Title: Polar metabolites in mouse CD8+ T cells 12 h after anti-CD3/anti-CD28 activation versus naive cells

Splenic CD8+ T cells from C57BL/6J mice were stimulated with plate-bound anti-CD3 and soluble anti-CD28 in the presence of IL-2. Cells sampled after 12 h were compared with unstimulated cells. Equal cell numbers were extracted and polar metabolites were measured by HILIC with negative-mode mass spectrometry.

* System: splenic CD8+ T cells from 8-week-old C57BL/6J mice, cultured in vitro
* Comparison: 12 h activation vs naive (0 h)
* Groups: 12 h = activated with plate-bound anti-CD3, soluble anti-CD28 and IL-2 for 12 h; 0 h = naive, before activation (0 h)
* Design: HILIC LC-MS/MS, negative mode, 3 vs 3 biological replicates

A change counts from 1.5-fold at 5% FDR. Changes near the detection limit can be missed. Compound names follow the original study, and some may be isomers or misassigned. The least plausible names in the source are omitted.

Of 64 compounds compared, 5 were higher and 2 lower in “12 h” than in “0 h”.

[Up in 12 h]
compound,factor,same direction in
Glutathione,8.7x,3/3
Malic acid,3.1x,3/3
Pantothenic acid,2.9x,3/3
Orotidine,2.9x,3/3
Glutamic acid,2.7x,3/3

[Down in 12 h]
compound,factor,same direction in
Cholesterol sulfate,2.2x,3/3
Threonic acid,1.9x,3/3

Glutathione shows the largest rise. Glutamic acid, malic acid and pantothenic acid also increase. Cholesterol sulfate and threonic acid decrease.